# Lathosterol

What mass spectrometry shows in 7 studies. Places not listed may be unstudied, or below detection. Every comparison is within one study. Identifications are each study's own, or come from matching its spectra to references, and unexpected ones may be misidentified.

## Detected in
feces (Mus musculus)  2 studies
skin (Anas platyrhynchos)  1 study
biliary organoids (Homo sapiens)  1 study
blood plasma (Mus musculus)  1 study
intestinal contents (Mus musculus)  1 study
colon contents (Mus musculus)  1 study